## Serum metabolites of high-fat-diet-fed C57BL/6J mice given oral PBS (LC-MS, positive mode)

These C57BL/6J mice were fed a high-fat diet and given sterile PBS by mouth for 10 weeks. They were the controls in a study of oral dosing with the gut bacterium Ileibacterium valens. Serum collected after fasting was extracted with methanol and analysed by untargeted reverse-phase LC-MS in positive ion mode.

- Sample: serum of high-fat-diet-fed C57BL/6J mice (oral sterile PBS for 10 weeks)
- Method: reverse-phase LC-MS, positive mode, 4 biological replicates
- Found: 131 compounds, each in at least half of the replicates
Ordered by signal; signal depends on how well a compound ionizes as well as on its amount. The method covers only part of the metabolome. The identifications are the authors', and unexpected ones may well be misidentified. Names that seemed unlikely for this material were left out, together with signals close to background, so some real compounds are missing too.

rank	name
1	LPC 16:0
2	LPC 18:2
3	LPC 18:1
4	Leucine
5	LPC 20:4
6	Phenylalanine
7	Tryptophan
8	LPC 22:6
9	Betaine
10	Choline
11	PC 18:0_20:5
12	LPC 16:1
13	CAR 18:1
14	PC 18:2_18:2
15	Creatine
16	LPC 17:0
17	MG 16:0
18	LPC 20:3
19	CAR 16:0
20	LPE 20:4
21	PC 18:0_20:4
22	Valine
23	CAR 2:0
24	PC 16:0_16:0
25	Methionine
26	LPC 18:3
27	Nicotinamide
28	LPC O-16:0
29	Carnitine
30	LPC 20:2
31	Proline
32	Glycerophosphocholine
33	CAR 18:2
34	CAR 16:1
35	Glutamine
36	SM 34:2;O2
37	CAR 14:0
38	PC P-16:0/22:4
39	CAR 14:1
40	PC 14:0_18:1
41	Tyrosine
42	LPE 18:2
43	LPE 16:0
44	CAR 4:0
45	PC P-16:0/20:4
46	Pyroglutamic acid
47	gamma-Glu-Leu
48	LPC 22:5
49	CAR 18:0
50	LPC P-16:0
51	LPE 18:1
52	Sphingosine
53	CAR 20:4
54	PC 17:0_22:6
55	PC 18:1_22:4
56	PC 15:0_18:2
57	Lysine
58	Hexadecanedioic acid
59	LPC 15:0
60	N1-Methyl-4-pyridone-3-carboxamide
61	LPC 20:0
62	N-Acetylleucine
63	LPC 22:4
64	CAR 5:0
65	LPC O-18:0
66	CAR 12:0
67	PC 16:0/P-18:1
68	gamma-Glu-Phe
69	Sorbitol
70	Pipecolic acid
71	3-Hydroxy-3-methylglutaric acid
72	Spermidine
73	Fructose
74	LPE 22:5
75	CAR 14:2
76	Indole-3-propionic acid
77	N-Acetyltryptophan
78	CAR 6:0
79	Taurodeoxycholic acid
80	CAR 4:0;OH
81	MG 18:1
82	Sphinganine
83	1-Methylhistidine
84	CAR 10:0
85	PC O-16:0_22:6
86	CAR 12:1
87	5'-Methylthioadenosine
88	CAR 3:0
89	3-Carboxypropyl trimethylammonium
90	Kynurenine
91	Dimethylglycine
92	gamma-Glu-Val
93	CAR 10:1
94	Urocanic acid
95	Cer 18:0;O2/18:0
96	Oleoyl ethanolamide
97	Dihydrouracil
98	12-Ketolithocholic acid
99	CAR 8:0
100	N-Acetylglucosamine
101	Cytidine
102	Kynurenic acid
103	ADMA
104	Indole-3-acetic acid
105	Phe-Pro
106	Stearoyl ethanolamide
107	Ethylmalonic acid
108	3-Hydroxyisovalerylcarnitine
109	3-Oxocholic acid
110	Hippuric acid
111	Pi-Methylimidazoleacetic acid
112	9,10-DiHOME
113	Thiamine
114	Biliverdin
115	Guanidoacetic acid
116	2-Oxoadipic acid
117	Ala-Glu
118	Pro-Hyp
119	N6-Methyllysine
120	Glutathione
121	Biotin
122	1-Methyladenosine
123	3-Methylglutaconic acid
124	N4-Acetylcytidine
125	Riboflavin
126	1-Methylinosine
127	1-Methylguanosine
128	Glycerol 2-phosphate
129	N-Acetylasparagine
130	Hypotaurine
131	3-Hydroxyhippuric acid

Lysophosphatidylcholines lead the list, with LPC 16:0, 18:2 and 18:1 at the top. Essential amino acids such as leucine, phenylalanine and tryptophan follow them. A series of acylcarnitines is also present, ranging from acetylcarnitine to long-chain species like CAR 18:1 and CAR 16:0.